## Wheat ear metabolites 12 h after deoxynivalenol versus water in cultivar Remus

Deoxynivalenol is a Fusarium mycotoxin that inhibits ribosomal protein synthesis and promotes spread of Fusarium head blight in wheat ears. Flowering ears of spring wheat cultivar Remus received 1 mg of the toxin or water on the florets of ten central spikelets and were kept humid under a bag. The treated spikelets with rachis were harvested 12 h later and analysed by targeted GC-MS of silylated polar extracts.

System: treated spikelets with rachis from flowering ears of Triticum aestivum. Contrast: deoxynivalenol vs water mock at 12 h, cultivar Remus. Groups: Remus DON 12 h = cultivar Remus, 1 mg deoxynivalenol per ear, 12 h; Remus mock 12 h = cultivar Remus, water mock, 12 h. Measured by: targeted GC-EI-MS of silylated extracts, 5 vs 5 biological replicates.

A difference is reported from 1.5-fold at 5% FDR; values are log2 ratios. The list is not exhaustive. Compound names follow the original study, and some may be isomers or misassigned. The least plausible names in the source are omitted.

Of 45 compounds tested, 4 were higher and 1 lower in “Remus DON 12 h” than in “Remus mock 12 h”.

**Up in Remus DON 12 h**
compound	log2 fold change
Lysine	+1.5
Isoleucine	+1.2
Tyrosine	+0.8
Valine	+0.7

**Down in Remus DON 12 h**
molecule	log2 fold change
Spermidine	-0.8

At this early time, lysine, isoleucine, tyrosine and valine are higher in toxin-treated ears, while spermidine is lower.